# Antimycin A-treated versus vehicle-treated human Hep-G2 cells: reversed-phase negative-mode metabolites

Hep-G2 human hepatoblastoma cells were exposed for 2 h to 94.4 µM antimycin A or to the DMSO vehicle; this dose was estimated to lower viability by 10%. Antimycin A blocks mitochondrial complex III at the Qi site, which stops electron transport and mitochondrial ATP synthesis. Washed cells were quenched, lysed and extracted with methanol, then analysed by reversed-phase LC-MS in negative ion mode.

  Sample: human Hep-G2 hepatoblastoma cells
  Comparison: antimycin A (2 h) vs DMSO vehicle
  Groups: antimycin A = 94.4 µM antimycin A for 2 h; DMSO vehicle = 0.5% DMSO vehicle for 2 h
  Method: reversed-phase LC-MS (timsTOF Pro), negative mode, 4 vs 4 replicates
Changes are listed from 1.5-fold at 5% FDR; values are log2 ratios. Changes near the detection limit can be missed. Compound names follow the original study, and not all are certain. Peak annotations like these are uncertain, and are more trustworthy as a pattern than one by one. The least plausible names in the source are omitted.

Of 35 compounds tested, 4 were higher and 2 lower in “antimycin A” than in “DMSO vehicle”.

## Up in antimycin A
Molecule	Log2 ratio
gamma-Glu-Leu	+1.8
Tyrosine	+1.4
Tryptophan	+1.3

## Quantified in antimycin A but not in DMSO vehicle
Compound	Replicates detected
Antimycin A	4/4

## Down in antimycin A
Compound	Log2 ratio
UDP-galactose	-2.4
Adenylosuccinic acid	-2.1

Tyrosine, tryptophan and the dipeptide gamma-Glu-Leu rise, while UDP-galactose and adenylosuccinate fall several-fold. Antimycin A itself is detected only in treated cells.